## PE 15:0_16:1

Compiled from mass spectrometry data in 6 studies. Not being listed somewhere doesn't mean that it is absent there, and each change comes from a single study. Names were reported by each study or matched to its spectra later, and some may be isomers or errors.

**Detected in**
cultured cells (Bacteroides fragilis)  1 study
mycelium (Kitasatospora aureofaciens)  1 study
cultured cells (Streptomyces ambofaciens)  1 study

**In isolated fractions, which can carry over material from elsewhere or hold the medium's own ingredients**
cultured cells, extracellular vesicles (Bacillus cereus)  1 study
cultured cells, extracellular vesicles (Bacillus subtilis)  1 study
flight muscle, mitochondria (Drosophila melanogaster)  1 study

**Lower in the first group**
muscle PSS overexpression vs driver control — mitochondria isolated from flight muscle of adult Drosophila melanogaster (5 days post-eclosion) — 1.6× (n=3)